## TG 18:2_38:5

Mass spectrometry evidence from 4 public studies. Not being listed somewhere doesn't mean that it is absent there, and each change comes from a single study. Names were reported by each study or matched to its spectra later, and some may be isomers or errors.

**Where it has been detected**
- blood serum (Homo sapiens) [1 study]
- blood plasma (Homo sapiens) [1 study]
- breast cancer cell lines (Homo sapiens) [1 study]
- EO771 cells (Mus musculus) [1 study]

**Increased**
- EDTA blood plasma of adults | acute COVID-19 (at hospital admission) vs healthy controls | 1.6x (n=28)
- mouse EO771 breast cancer cells | palmitoleic acid (5 µM, 2 days) vs DMSO | 2.9x (n=3)